## PC P-32:0

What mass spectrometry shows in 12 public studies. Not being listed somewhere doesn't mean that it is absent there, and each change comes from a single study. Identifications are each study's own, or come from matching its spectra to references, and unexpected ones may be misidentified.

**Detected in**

- skeletal muscle (Homo sapiens) — 1 study
- heart left ventricle (Homo sapiens) — 1 study
- blood serum (Homo sapiens) — 1 study
- breast milk (Homo sapiens) — 1 study
- blood plasma (Homo sapiens) — 1 study
- monocyte-derived macrophages (Homo sapiens with Mycobacterium tuberculosis) — 1 study
- colon (Macaca fascicularis) — 1 study
- gastrocnemius muscle (Mus musculus) — 1 study
- BV-2 cells (Mus musculus) — 1 study
- heart (Mus musculus) — 1 study
- liver (Mus musculus) — 1 study
- alveolar macrophages (Mus musculus) — 1 study

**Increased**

- Taz knockout vs wild type, both on control chow [heart of mice]: 1.7-fold (n=6)